Zinc stress and the metabolome of Streptococcus pneumoniae D39

Wild-type Streptococcus pneumoniae D39 was grown in chemically defined medium with or without added zinc sulfate and harvested in early exponential phase for untargeted metabolite profiling. Excess zinc is one of the weapons used by the host immune system against bacteria. The bifunctional enzyme GlmU, which converts glucosamine 1-phosphate through N-acetylglucosamine 1-phosphate to UDP-N-acetylglucosamine for peptidoglycan synthesis, was found by the authors to be highly sensitive to zinc.

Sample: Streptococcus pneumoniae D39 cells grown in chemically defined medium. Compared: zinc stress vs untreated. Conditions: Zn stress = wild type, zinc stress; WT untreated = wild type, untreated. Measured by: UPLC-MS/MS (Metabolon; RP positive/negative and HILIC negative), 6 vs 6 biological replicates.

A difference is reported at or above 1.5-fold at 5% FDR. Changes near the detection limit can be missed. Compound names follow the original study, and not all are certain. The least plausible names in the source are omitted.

Of 150 compounds compared, 22 were higher and 26 lower in “Zn stress” than in “WT untreated”.

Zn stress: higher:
  N-Acetylglucosamine 1-phosphate [56×, 6/6 agree]
  Lactic acid [22×, 6/6 agree]
  Galactose 1-phosphate [5.2×, 6/6 agree]
  Phenyllactic acid [4.2×, 6/6 agree]
  Ala-Leu [3.6×, 6/6 agree]
  Glutathione disulfide [3.2×, 6/6 agree]
  dADP [2.7×, 6/6 agree]
  Phosphoenolpyruvic acid [2.4×, 6/6 agree]
  3-Phosphoglyceric acid [2.4×, 6/6 agree]
  Thiamine [2.1×, 6/6 agree]
  2-Hydroxyisocaproic acid [2×, 6/6 agree]
  Mevalonic acid [2×, 6/6 agree]
  Pantothenic acid [1.9×, 6/6 agree]
  2-Hydroxy-3-methylbutyric acid [1.8×, 6/6 agree]
  Succinic acid [1.6×, 6/6 agree]
  ADP [1.6×, 6/6 agree]
  3-Hydroxyoctanoic acid [1.6×, 6/6 agree]
  CDP-choline [1.6×, 6/6 agree]
  3'-AMP [1.5×, 6/6 agree]
  Choline [1.5×, 6/6 agree]
  Fumaric acid [1.5×, 6/6 agree]
  Cytidine 2',3'-cyclic phosphate [1.5×, 6/6 agree]

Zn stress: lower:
  UDP [11×, 5/5 agree]
  Deoxyadenosine [5×, 6/6 agree]
  UDP-glucose [4.7×, 6/6 agree]
  Deoxycytidine [3×, 6/6 agree]
  UTP [2.8×, 6/6 agree]
  Cytidine [2.7×, 6/6 agree]
  UDP-galactose [2.7×, 6/6 agree]
  Adenosine [2.6×, 6/6 agree]
  CMP [2.5×, 6/6 agree]
  Pyridoxal [2.2×, 6/6 agree]
  Glucose 6-phosphate [2.2×, 6/6 agree]
  Adenine [2.1×, 6/6 agree]
  Glucosamine 6-phosphate [2.1×, 6/6 agree]
  Glucose 1-phosphate [2×, 6/6 agree]
  GMP [2×, 6/6 agree]
  dTDP [2×, 6/6 agree]
  FA 14:1 [1.9×, 6/6 agree]
  UMP [1.8×, 6/6 agree]
  Nicotinic acid adenine dinucleotide [1.8×, 6/6 agree]
  dCMP [1.7×, 6/6 agree]
  Sedoheptulose 7-phosphate [1.7×, 6/6 agree]
  3-Hydroxydodecanoic acid [1.6×, 6/6 agree]
  3-Methyl-2-oxobutanoic acid [1.6×, 5/5 agree]
  Cytosine [1.6×, 6/6 agree]
  Riboflavin [1.6×, 6/6 agree]
  AMP [1.6×, 6/6 agree]

N-acetylglucosamine 1-phosphate rises over 50-fold while UDP, UTP, UDP-glucose and UDP-galactose fall, a pattern consistent with a block at the uridyltransferase step of GlmU. Lactate is also strongly raised, along with later glycolytic intermediates such as phosphoenolpyruvate and 3-phosphoglycerate.